Hexanoylglutamine

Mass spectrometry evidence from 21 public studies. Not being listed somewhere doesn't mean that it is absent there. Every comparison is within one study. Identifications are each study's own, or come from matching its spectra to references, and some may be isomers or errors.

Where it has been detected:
blood plasma (Homo sapiens) [12 studies]
blood serum (Homo sapiens) [5 studies]
urine (Homo sapiens) [3 studies]
colostrum (Homo sapiens) [1 study]
feces (Homo sapiens) [1 study]

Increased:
transplant recipients at acute GvHD onset vs healthy sibling donors [EDTA blood plasma of adults]: 1.5× (n=12)